## Metabolites in Dendrobium officinale flower fermentation broth at the start of mixed-culture fermentation (negative ion mode)

Dendrobium officinale is an orchid used in traditional Chinese medicine. Here its flowers were homogenized in a liquid medium and inoculated with a mixed microbial culture for a long liquid fermentation. This sample was taken immediately after inoculation and homogenization, before incubation began, so it mainly reflects the soluble contents of the flowers and the medium before microbial activity. Compounds were profiled by untargeted reversed-phase LC-MS/MS in negative ion mode.

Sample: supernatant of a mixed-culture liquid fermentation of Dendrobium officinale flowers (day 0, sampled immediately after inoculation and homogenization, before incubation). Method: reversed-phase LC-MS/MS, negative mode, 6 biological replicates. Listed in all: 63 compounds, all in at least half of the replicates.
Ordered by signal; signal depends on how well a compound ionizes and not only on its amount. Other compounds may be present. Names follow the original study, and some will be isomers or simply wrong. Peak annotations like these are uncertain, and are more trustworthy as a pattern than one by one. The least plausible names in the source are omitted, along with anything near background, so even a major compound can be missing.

1. Sucrose
2. Rutin
3. Isocitric acid
4. Malic acid
5. Isoquercitrin
6. 2-Isopropylmalic acid
7. 4-Hydroxycinnamic acid
8. Glucose
9. Neochlorogenic acid
10. Azelaic acid
11. Threonic acid
12. Citramalic acid
13. Phosphate
14. Galacturonic acid
15. Glucose 1-phosphate
16. Oxalic acid
17. Kaempferol 3-O-rutinoside
18. Abscisic acid
19. Vicenin 2
20. Succinic acid
21. Malonic acid
22. 1-O-Caffeoylglucose
23. Cytidine
24. UDP-glucose
25. Jasmonic acid
26. Aspartic acid
27. Protocatechuic acid
28. UDP-N-acetylglucosamine
29. 2-Oxobutanoic acid
30. Arabinose
31. Pseudouridine
32. 1-O-Feruloylglucose
33. LPC 16:0
34. MGDG 18:2_18:3
35. Suberic acid
36. Ile-Val
37. Uric acid
38. 2-Hydroxyisocaproic acid
39. Glycerophosphoethanolamine
40. Asp-Leu
41. Val-Leu
42. Phenyllactic acid
43. 2-Hydroxybutyric acid
44. Hydroxyphenyllactic acid
45. Arabitol
46. Quercetin
47. Gly-Leu
48. Vanillic acid
49. Thr-Ile
50. Butyric acid
51. 2-Oxoglutaric acid
52. Ile-Phe
53. Chlorogenic acid
54. Leu-Tyr
55. GMP
56. Glu-Thr
57. Indolelactic acid
58. Pimelic acid
59. Syringic acid
60. Pantothenic acid
61. Deoxyguanosine
62. Coelonin
63. Isorhamnetin

Sucrose leads the list, followed by flavonoid glycosides (rutin, isoquercitrin, kaempferol 3-O-rutinoside, vicenin 2) and plant organic acids such as isocitric and malic acid. Caffeoyl and feruloyl glucosides and chlorogenic acid isomers point to phenylpropanoid metabolism in the flower tissue. Coelonin, a dihydrophenanthrene characteristic of orchids, is detected only at a very low level. Signal intensities from untargeted mass spectrometry are not comparable concentrations between different compounds.